# Tunicamycin versus solvent control in roots of Arabidopsis ire1a ire1b double-mutant seedlings: lipid changes

Seedlings of an Arabidopsis line lacking both IRE1 genes were grown in vitro for 14 days on medium containing either tunicamycin or DMSO, and their roots were profiled by lipidomics. Tunicamycin blocks N-linked glycosylation in the endoplasmic reticulum, which causes unfolded proteins to build up (ER stress). IRE1A and IRE1B are the ER-membrane sensors that start one arm of the plant unfolded protein response, mainly by splicing the mRNA of the transcription factor bZIP60, so this mutant cannot mount that arm. Even so, membrane phospholipids still rise in these roots under tunicamycin, so that lipid response does not require IRE1.

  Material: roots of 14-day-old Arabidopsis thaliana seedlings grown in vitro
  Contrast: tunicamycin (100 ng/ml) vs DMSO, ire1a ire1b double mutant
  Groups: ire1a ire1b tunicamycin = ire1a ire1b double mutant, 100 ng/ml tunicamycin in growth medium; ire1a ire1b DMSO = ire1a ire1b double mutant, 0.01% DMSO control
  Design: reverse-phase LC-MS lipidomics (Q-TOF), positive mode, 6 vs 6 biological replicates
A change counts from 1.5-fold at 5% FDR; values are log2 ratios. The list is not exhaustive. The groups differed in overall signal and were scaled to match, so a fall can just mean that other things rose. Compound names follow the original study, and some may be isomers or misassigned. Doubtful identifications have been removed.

Of 90 compounds tested, 14 were higher and 1 lower in “ire1a ire1b tunicamycin” than in “ire1a ire1b DMSO”.

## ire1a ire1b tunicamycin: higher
{"name": "PG 34:1", "log2_ratio": "+2.1", "q": "1e-07"}
{"name": "PE 36:2", "log2_ratio": "+1.7", "q": "1e-05"}
{"name": "PE 34:1", "log2_ratio": "+1.6", "q": "3e-05"}
{"name": "LPE 18:2", "log2_ratio": "+1.5", "q": "8e-05"}
{"name": "PG 34:2", "log2_ratio": "+1.3", "q": "6e-06"}
{"name": "PE 36:3", "log2_ratio": "+1.1", "q": "3e-05"}
{"name": "PE 34:2", "log2_ratio": "+1.0", "q": "3e-05"}
{"name": "PE 34:3", "log2_ratio": "+1.0", "q": "3e-05"}
{"name": "PE 36:4", "log2_ratio": "+1.0", "q": "3e-05"}
{"name": "PE 36:5", "log2_ratio": "+0.8", "q": "3e-05"}
{"name": "PG 34:3", "log2_ratio": "+0.8", "q": "3e-05"}
{"name": "Cer 18:0;O3/24:0;O", "log2_ratio": "+0.8", "q": "2e-06"}
{"name": "PE 36:6", "log2_ratio": "+0.7", "q": "4e-05"}
{"name": "LPC 16:0", "log2_ratio": "+0.6", "q": 0.0005}

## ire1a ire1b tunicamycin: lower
{"molecule": "TG 18:1_18:1_18:1", "log2_ratio": -0.8, "q": 0.01}

Phosphatidylethanolamine and phosphatidylglycerol species make up most of the increases, led by PG 34:1 and PE 36:2, and LPE 18:2 also rises. The triacylglycerol made of three 18:1 chains decreases. Total lipid signal per unit of dry material was higher in the treated mutant roots, so these changes are relative to the overall lipid pool.